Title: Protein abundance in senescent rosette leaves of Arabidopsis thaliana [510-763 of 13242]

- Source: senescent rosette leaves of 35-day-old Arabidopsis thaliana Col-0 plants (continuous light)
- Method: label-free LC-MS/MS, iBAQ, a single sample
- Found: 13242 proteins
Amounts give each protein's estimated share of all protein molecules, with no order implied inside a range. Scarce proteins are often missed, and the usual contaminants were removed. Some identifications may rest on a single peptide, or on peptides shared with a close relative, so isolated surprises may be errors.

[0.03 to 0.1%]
{"Gene": "ACR11", "Name": "ACT domain-containing protein ACR11"}
{"Gene": "ADF2", "Name": "Actin-depolymerizing factor 2"}
{"Gene": "ADF3", "Name": "Actin-depolymerizing factor 3"}
{"Gene": "ADG2", "Name": "Glucose-1-phosphate adenylyltransferase large subunit 1, chloroplastic"}
{"Gene": "AIR12", "Name": "Auxin-induced in root cultures protein 12"}
{"Gene": "ALDH12A1", "Name": "Delta-1-pyrroline-5-carboxylate dehydrogenase 12A1, mitochondrial"}
{"Gene": "ALDH2C4", "Name": "Aldehyde dehydrogenase family 2 member C4"}
{"Gene": "AMC4", "Name": "Metacaspase-4"}
{"Gene": "APP1", "Name": "Aminopeptidase P1"}
{"Gene": "APS1", "Name": "ATP sulfurylase 1, chloroplastic"}
{"Gene": "ARD3", "Name": "Acireductone dioxygenase 3"}
{"Gene": "ARGAH1", "Name": "Arginase 1, mitochondrial"}
{"Gene": "ARL8A", "Name": "ADP-ribosylation factor-like protein 8a"}
{"Gene": "ASP5", "Name": "Aspartate aminotransferase, chloroplastic"}
{"Gene": "At1g01170", "Name": "(thale cress) hypothetical protein"}
{"Gene": "AT1G03230", "Name": ""}
{"Gene": "At1g04040", "Name": "At1g04040/F21M11_2"}
{"Gene": "At1g08110", "Name": "Lactoylglutathione lyase"}
{"Gene": "At1g09640", "Name": "Probable elongation factor 1-gamma 1"}
{"Gene": "At1g09740", "Name": "(thale cress) hypothetical protein"}
{"Gene": "At1g12010", "Name": "1-aminocyclopropane-1-carboxylate oxidase 3"}
{"Gene": "At1g19130", "Name": "RmlC-like jelly roll fold protein"}
{"Gene": "AT1G20225", "Name": ""}
{"Gene": "At1g21670", "Name": "(thale cress) hypothetical protein"}
{"Gene": "At1g33600", "Name": "Leucine-rich repeat (LRR) family protein"}
{"Gene": "At1g56190", "Name": "Phosphoglycerate kinase 2, chloroplastic"}
{"Gene": "At1g65820", "Name": "Glutathione S-transferase 3, mitochondrial"}
{"Gene": "At2g10940", "Name": "At2g10940/F15K19.1"}
{"Gene": "At2g19940", "Name": "Probable N-acetyl-gamma-glutamyl-phosphate reductase, chloroplastic"}
{"Gene": "At2g20360", "Name": "NADH dehydrogenase [ubiquinone] 1 alpha subcomplex subunit 9, mitochondrial"}
{"Gene": "At2g21870", "Name": "Probable ATP synthase 24 kDa subunit, mitochondrial"}
{"Gene": "At2g29340", "Name": "Tropinone reductase homolog At2g29340"}
{"Gene": "At2g34460", "Name": "Uncharacterized protein At2g34460, chloroplastic"}
{"Gene": "At2g36580", "Name": "Pyruvate kinase"}
{"Gene": "At2g43590", "Name": "Endochitinase At2g43590"}
{"Gene": "At2g44210", "Name": "At2g44210/F4I1.2"}
{"Gene": "At3g01520", "Name": "Universal stress protein A-like protein"}
{"Gene": "At3g07470", "Name": "DUF538 family protein"}
{"Gene": "At3g08030", "Name": "Uncharacterized protein At3g08030"}
{"Gene": "At3g11930", "Name": "UspA domain-containing protein"}
{"Gene": "At3g12800", "Name": "Peroxisomal 2,4-dienoyl-CoA reductase [(3E)-enoyl-CoA-producing]"}
{"Gene": "At3g16850", "Name": "Pectin lyase-like superfamily protein"}
{"Gene": "At3g48140", "Name": "(thale cress) hypothetical protein"}
{"Gene": "At4g02580", "Name": "NADH dehydrogenase [ubiquinone] flavoprotein 2, mitochondrial"}
{"Gene": "At4g13200", "Name": "Uncharacterized protein At4g13200, chloroplastic"}
{"Gene": "AT4G16450", "Name": ""}
{"Gene": "At4g22690", "Name": "Putative cytochrome P450 protein"}
{"Gene": "At4g29680", "Name": "Alkaline-phosphatase-like family protein"}
{"Gene": "At4g32260", "Name": "ATPase b'-subunit"}
{"Gene": "At4g36195", "Name": "Prolyl carboxypeptidase like protein"}
{"Gene": "At5g01650", "Name": "Tautomerase/MIF superfamily protein"}
{"Gene": "At5g01750", "Name": "Protein LURP-one-related 15"}
{"Gene": "At5g06060", "Name": "Tropinone reductase homolog At5g06060"}
{"Gene": "At5g07030", "Name": "Peptidase A1 domain-containing protein"}
{"Gene": "At5g08530", "Name": "NADH dehydrogenase [ubiquinone] flavoprotein 1, mitochondrial"}
{"Gene": "At5g11420", "Name": "BIIDXI-like protein At5g11420"}
{"Gene": "AT5G13420", "Name": ""}
{"Gene": "At5g13980", "Name": "Probable alpha-mannosidase At5g13980"}
{"Gene": "At5g18470", "Name": "Bulb-type lectin domain-containing protein"}
{"Gene": "At5g19440", "Name": "NAD-dependent epimerase/dehydratase domain-containing protein"}
{"Gene": "At5g19860", "Name": "Uncharacterized protein"}
{"Gene": "At5g52840", "Name": "Probable NADH dehydrogenase [ubiquinone] 1 alpha subcomplex subunit 5, mitochondrial"}
{"Gene": "At5g56260", "Name": "Putative 4-hydroxy-4-methyl-2-oxoglutarate aldolase 3"}
{"Gene": "At5g58330", "Name": "Malate dehydrogenase [NADP], chloroplastic"}
{"Gene": "AT5G60160", "Name": ""}
{"Gene": "At5g66530", "Name": "glucose-6-phosphate 1-epimerase"}
{"Gene": "ATOZI1", "Name": ""}
{"Gene": "ATPD", "Name": "ATP synthase subunit delta, chloroplastic"}
{"Gene": "ATTI3", "Name": "Defensin-like protein 194"}
{"Gene": "AVP1", "Name": "Pyrophosphate-energized vacuolar membrane proton pump 1"}
{"Gene": "CBBY", "Name": "CBBY-like protein"}
{"Gene": "CEQORH", "Name": "Chloroplast envelope quinone oxidoreductase homolog"}
{"Gene": "CHL", "Name": "Chloroplastic lipocalin"}
{"Gene": "CLPP5", "Name": "ATP-dependent Clp protease proteolytic subunit 5, chloroplastic"}
{"Gene": "CNX1", "Name": "Calnexin homolog 1"}
{"Gene": "CRT1", "Name": "Calreticulin-1"}
{"Gene": "CRT3", "Name": "Calreticulin-3"}
{"Gene": "CSD1", "Name": "Superoxide dismutase [Cu-Zn] 1"}
{"Gene": "CYC1-1", "Name": "Cytochrome c1 1, heme protein, mitochondrial"}
{"Gene": "CYFBP", "Name": "Fructose-1,6-bisphosphatase, cytosolic"}
{"Gene": "CYP20-1", "Name": "Peptidyl-prolyl cis-trans isomerase CYP20-1"}
{"Gene": "CYS4", "Name": "Cysteine proteinase inhibitor 4"}
{"Gene": "CYTC-1", "Name": "Cytochrome c-1"}
{"Gene": "DCD", "Name": "Bifunctional D-cysteine desulfhydrase/1-aminocyclopropane-1-carboxylate deaminase, mitochondrial"}
{"Gene": "EMB1467", "Name": "NADH dehydrogenase [ubiquinone] iron-sulfur protein 1, mitochondrial"}
{"Gene": "EMB2360", "Name": "Glutathione reductase, chloroplastic"}
{"Gene": "ENODL19", "Name": "Early nodulin-like protein 19"}
{"Gene": "ERD14", "Name": "Dehydrin ERD14"}
{"Gene": "EXL4", "Name": "Protein EXORDIUM-like 4"}
{"Gene": "EXPA1", "Name": "Expansin-A1"}
{"Gene": "FLA7", "Name": "Fasciclin-like arabinogalactan protein 7"}
{"Gene": "GAMMACAL1", "Name": "Gamma carbonic anhydrase-like 1, mitochondrial"}
{"Gene": "GDPDL3", "Name": "Glycerophosphodiester phosphodiesterase GDPDL3"}
{"Gene": "GLYR1", "Name": "Glyoxylate/succinic semialdehyde reductase 1"}
{"Gene": "GPX1", "Name": "Phospholipid hydroperoxide glutathione peroxidase 1, chloroplastic"}
{"Gene": "GRF10", "Name": "14-3-3-like protein GF14 epsilon"}
{"Gene": "GRF4", "Name": "14-3-3-like protein GF14 phi"}
{"Gene": "GRXS12", "Name": "Monothiol glutaredoxin-S12, chloroplastic"}
{"Gene": "GSTU5", "Name": "Glutathione S-transferase U5"}
{"Gene": "HIRD11", "Name": "Dehydrin HIRD11"}
{"Gene": "HSP70-14", "Name": "Heat shock 70 kDa protein 14"}
{"Gene": "HSP70-3", "Name": "Heat shock 70 kDa protein 3"}
{"Gene": "IAR4", "Name": "Pyruvate dehydrogenase E1 component subunit alpha-2, mitochondrial"}
{"Gene": "IMDH1", "Name": "3-isopropylmalate dehydrogenase 1, chloroplastic"}
{"Gene": "JAL23", "Name": "Jacalin-related lectin 23"}
{"Gene": "LTP3", "Name": "Non-specific lipid-transfer protein 3"}
{"Gene": "LTP4", "Name": "Non-specific lipid-transfer protein 4"}
{"Gene": "MES2", "Name": "Methylesterase 2"}
{"Gene": "MET1", "Name": "Protein MET1, chloroplastic"}
{"Gene": "MLP43", "Name": "MLP-like protein 43"}
{"Gene": "MPC1", "Name": "Mitochondrial pyruvate carrier 1"}
{"Gene": "MSRB2", "Name": "Peptide methionine sulfoxide reductase B2, chloroplastic"}
{"Gene": "MTHFR1", "Name": "Methylenetetrahydrofolate reductase (NADH) 1"}
{"Gene": "NAD-ME1", "Name": "NAD-dependent malic enzyme 1, mitochondrial"}
{"Gene": "NAD-ME2", "Name": "NAD-dependent malic enzyme 2, mitochondrial"}
{"Gene": "NHL3", "Name": "NDR1/HIN1-like protein 3"}
{"Gene": "OASC", "Name": "Cysteine synthase, mitochondrial"}
{"Gene": "PAC1", "Name": "Proteasome subunit alpha type-4-A"}
{"Gene": "PAF1", "Name": "Proteasome subunit alpha type-1-A"}
{"Gene": "PATL1", "Name": "Patellin-1"}
{"Gene": "PATL2", "Name": "Patellin-2"}
{"Gene": "PBA1", "Name": "Proteasome subunit beta type-6"}
{"Gene": "PBD2", "Name": "Proteasome subunit beta type-2-B"}
{"Gene": "PBF1", "Name": "Proteasome subunit beta type-1"}
{"Gene": "PBG1", "Name": "Proteasome subunit beta type-4"}
{"Gene": "PDIL2-1", "Name": "Protein disulfide-isomerase like 2-1"}
{"Gene": "PES1", "Name": "Phytyl ester synthase 1, chloroplastic"}
{"Gene": "PGDH2", "Name": "D-3-phosphoglycerate dehydrogenase 2, chloroplastic"}
{"Gene": "PHS2", "Name": "Alpha-glucan phosphorylase 2, cytosolic"}
{"Gene": "PIP2-7", "Name": "Aquaporin PIP2-7"}
{"Gene": "PLP2", "Name": "Patatin-like protein 2"}
{"Gene": "PPC2", "Name": "Phosphoenolpyruvate carboxylase 2"}
{"Gene": "PPD4", "Name": "PsbP domain-containing protein 4, chloroplastic"}
{"Gene": "PSAN", "Name": "Photosystem I reaction center subunit N, chloroplastic"}
{"Gene": "PSBQ2", "Name": "Oxygen-evolving enhancer protein 3-2, chloroplastic"}
{"Gene": "PUMP1", "Name": "Mitochondrial uncoupling protein 1"}
{"Gene": "QCR9", "Name": "Cytochrome b-c1 complex subunit 9, mitochondrial"}
{"Gene": "RABB1C", "Name": "Ras-related protein RABB1c"}
{"Gene": "RABG3F", "Name": "Ras-related protein RABG3f"}
{"Gene": "RABH1B", "Name": "Ras-related protein RABH1b"}
{"Gene": "RGP2", "Name": "UDP-arabinopyranose mutase 2"}
{"Gene": "RPL12B", "Name": "Large ribosomal subunit protein uL11y"}
{"Gene": "RPL13B", "Name": "Large ribosomal subunit protein eL13z"}
{"Gene": "RPL27B", "Name": "Large ribosomal subunit protein eL27y"}
{"Gene": "RPL34B", "Name": "Large ribosomal subunit protein eL34y"}
{"Gene": "RPL36C", "Name": "Large ribosomal subunit protein eL36x"}
{"Gene": "RPL8A", "Name": "Large ribosomal subunit protein uL2z"}
{"Gene": "RPS16A", "Name": "Small ribosomal subunit protein uS9z"}
{"Gene": "RPS18A", "Name": "Small ribosomal subunit protein uS13z/uS13y/uS13x"}
{"Gene": "RPS26B", "Name": "Small ribosomal subunit protein eS26z"}
{"Gene": "RPS27B", "Name": "Small ribosomal subunit protein eS27y"}
{"Gene": "RPS28C", "Name": "Small ribosomal subunit protein eS28x"}
{"Gene": "RPS7A", "Name": "Small ribosomal subunit protein eS7z"}
{"Gene": "RPS7C", "Name": "Small ribosomal subunit protein eS7x"}
{"Gene": "RPT1A", "Name": "26S proteasome regulatory subunit 7 homolog A"}
{"Gene": "RTNLB2", "Name": "Reticulon-like protein B2"}
{"Gene": "SAL1", "Name": "3'(2'),5'-bisphosphate nucleotidase 1"}
{"Gene": "SAR1A", "Name": "Small COPII coat GTPase SAR1A"}
{"Gene": "SCP2", "Name": "Sterol carrier protein 2"}
{"Gene": "SPDSYN1", "Name": "Spermidine synthase 1"}
{"Gene": "STR1", "Name": "Thiosulfate/3-mercaptopyruvate sulfurtransferase 1, mitochondrial"}
{"Gene": "STR16", "Name": "Thiosulfate sulfurtransferase 16, chloroplastic"}
{"Gene": "STR9", "Name": "Rhodanese-like domain-containing protein 9, chloroplastic"}
{"Gene": "TRX5", "Name": "Thioredoxin H5"}
{"Gene": "TSA1", "Name": "Tryptophan synthase alpha chain, chloroplastic"}
{"Gene": "TUBA3", "Name": ""}
{"Gene": "UCRQ-2", "Name": "Cytochrome b-c1 complex subunit 8-2, mitochondrial"}
{"Gene": "VDAC4", "Name": "Mitochondrial outer membrane protein porin 4"}
{"Gene": "VEP1", "Name": "3-oxo-Delta(4,5)-steroid 5-beta-reductase"}
{"Gene": "VHA-H", "Name": "V-type proton ATPase subunit H"}
{"Gene": "VTE3", "Name": "2-methyl-6-phytyl-1,4-hydroquinone methyltransferase, chloroplastic"}
{"Gene": "XTH4", "Name": "Xyloglucan endotransglucosylase/hydrolase protein 4"}

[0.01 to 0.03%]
{"Gene": "AER", "Name": "NADPH-dependent oxidoreductase 2-alkenal reductase"}
{"Gene": "ALDH6B2", "Name": "Methylmalonate-semialdehyde dehydrogenase [acylating], mitochondrial"}
{"Gene": "AOR", "Name": "NADPH-dependent alkenal/one oxidoreductase, chloroplastic"}
{"Gene": "APE1", "Name": ""}
{"Gene": "APG", "Name": "GDSL esterase/lipase APG"}
{"Gene": "APM1", "Name": "Aminopeptidase M1"}
{"Gene": "AT1G03220", "Name": ""}
{"Gene": "At1g04420", "Name": "Aldo/keto reducatase family protein"}
{"Gene": "AT1G15140", "Name": ""}
{"Gene": "AT1G17100", "Name": ""}
{"Gene": "At2g20690", "Name": "Riboflavin synthase"}
{"Gene": "At2g21160", "Name": "Translocon-associated protein subunit alpha"}
{"Gene": "At2g35010", "Name": "Thioredoxin O1, mitochondrial"}
{"Gene": "At2g44050", "Name": "6,7-dimethyl-8-ribityllumazine synthase, chloroplastic"}
{"Gene": "At3g01130", "Name": "ATP synthase E chain"}
{"Gene": "At3g11780", "Name": "MD-2-related lipid recognition domain-containing protein / ML domain-containing protein"}
{"Gene": "AT3G23570", "Name": ""}
{"Gene": "AT3G53990", "Name": ""}
{"Gene": "At3g54400", "Name": "Peptidase A1 domain-containing protein"}
{"Gene": "At4g00165", "Name": "Putative lipid-binding protein At4g00165"}
{"Gene": "At4g16380", "Name": "Heavy metal transport/detoxification superfamily protein"}
{"Gene": "At4g17830", "Name": "Acetylornithine deacetylase"}
{"Gene": "At4g38220", "Name": "N-acyl-aliphatic-L-amino acid amidohydrolase"}
{"Gene": "At5g02240", "Name": "Uncharacterized protein At5g02240"}
{"Gene": "At5g13850", "Name": "Nascent polypeptide-associated complex subunit alpha-like protein 3"}
{"Gene": "At5g15320", "Name": "ATP synthase E chain"}
{"Gene": "At5g16450", "Name": "Putative 4-hydroxy-4-methyl-2-oxoglutarate aldolase 2"}
{"Gene": "At5g17000", "Name": "2-alkenal reductase [NAD(P)(+)]"}
{"Gene": "AT5G56350", "Name": ""}
{"Gene": "At5g65750", "Name": "2-oxoglutarate dehydrogenase, E1 component"}
{"Gene": "CHI", "Name": "Endochitinase CHI"}
{"Gene": "COX6B-1", "Name": "Cytochrome c oxidase subunit 6b-1"}
{"Gene": "CPEFG", "Name": "Elongation factor G, chloroplastic"}
{"Gene": "DHAR3", "Name": "Glutathione S-transferase DHAR3, chloroplastic"}
{"Gene": "DJ1B", "Name": "Protein DJ-1 homolog B"}
{"Gene": "DPE2", "Name": "4-alpha-glucanotransferase DPE2"}
{"Gene": "EXLB1", "Name": "Expansin-like B1"}
{"Gene": "FKBP16-3", "Name": "Peptidyl-prolyl cis-trans isomerase FKBP16-3, chloroplastic"}
{"Gene": "FLR1", "Name": "Leucine-rich repeat protein FLOR 1"}
{"Gene": "FRO1", "Name": "NADH dehydrogenase [ubiquinone] iron-sulfur protein 4, mitochondrial"}
{"Gene": "FUM1", "Name": "Fumarate hydratase 1, mitochondrial"}
{"Gene": "GDH1", "Name": "Glutamate dehydrogenase 1"}
{"Gene": "GDI1", "Name": "Guanosine nucleotide diphosphate dissociation inhibitor 1"}
{"Gene": "GDI2", "Name": "Guanosine nucleotide diphosphate dissociation inhibitor 2"}
{"Gene": "GGH2", "Name": "Gamma-glutamyl hydrolase 2"}
{"Gene": "HEXO1", "Name": "Beta-hexosaminidase 1"}
{"Gene": "HSP70-10", "Name": "Heat shock 70 kDa protein 10, mitochondrial"}
{"Gene": "IMPA1", "Name": "Importin subunit alpha-1"}
{"Gene": "LDOX", "Name": "Leucoanthocyanidin dioxygenase"}
{"Gene": "LIP2", "Name": "Octanoyltransferase LIP2, mitochondrial"}
{"Gene": "LPR2", "Name": "Multicopper oxidase LPR2"}
{"Gene": "MFP2", "Name": "Peroxisomal fatty acid beta-oxidation multifunctional protein MFP2"}
{"Gene": "MLP328", "Name": "MLP-like protein 328"}
{"Gene": "NDPK2", "Name": "Nucleoside diphosphate kinase II, chloroplastic"}
{"Gene": "NIT2", "Name": "Nitrilase 2"}
{"Gene": "NIT3", "Name": "Nitrilase 3"}
{"Gene": "OPR1", "Name": "12-oxophytodienoate reductase 1"}
{"Gene": "PAD1", "Name": "Proteasome subunit alpha type-7-A"}
{"Gene": "PAE1", "Name": "Proteasome subunit alpha type-5-A"}
{"Gene": "PAG1", "Name": "Proteasome subunit alpha type-3"}
{"Gene": "PAP4", "Name": "Probable plastid-lipid-associated protein 4, chloroplastic"}
{"Gene": "PAP9", "Name": "Probable plastid-lipid-associated protein 9, chloroplastic"}
{"Gene": "PDIL1-2", "Name": "Protein disulfide isomerase-like 1-2"}
{"Gene": "PDX13", "Name": "Pyridoxal 5'-phosphate synthase subunit PDX1.3"}
{"Gene": "PES2", "Name": "Phytyl ester synthase 2, chloroplastic"}
{"Gene": "PGM1", "Name": "2,3-bisphosphoglycerate-independent phosphoglycerate mutase 1"}
{"Gene": "PMDH1", "Name": "Malate dehydrogenase 1, peroxisomal"}
{"Gene": "PME18", "Name": "Pectinesterase/pectinesterase inhibitor 18"}
{"Gene": "PMM", "Name": "Phosphomannomutase"}
{"Gene": "PPC1", "Name": "Phosphoenolpyruvate carboxylase 1"}
{"Gene": "RPL30B", "Name": "Large ribosomal subunit protein eL30y"}
{"Gene": "RPL38A", "Name": "Large ribosomal subunit protein eL38z/eL38y"}
{"Gene": "RPS15A", "Name": "Small ribosomal subunit protein uS19u"}
{"Gene": "SBT1.8", "Name": "Subtilisin-like protease SBT1.8"}
{"Gene": "SBT3.13", "Name": "Subtilisin-like protease SBT3.13"}
{"Gene": "SDRA", "Name": "Short-chain dehydrogenase/reductase SDRA"}
{"Gene": "SSU3", "Name": "3-isopropylmalate dehydratase small subunit 3"}
{"Gene": "SUS1", "Name": "Sucrose synthase 1"}
{"Gene": "SYT1", "Name": "Synaptotagmin-1"}
{"Gene": "TIF3I1", "Name": "Eukaryotic translation initiation factor 3 subunit I"}
{"Gene": "UGP2", "Name": "UTP--glucose-1-phosphate uridylyltransferase 2"}
{"Gene": "VHA-d2", "Name": "V-type proton ATPase subunit d2"}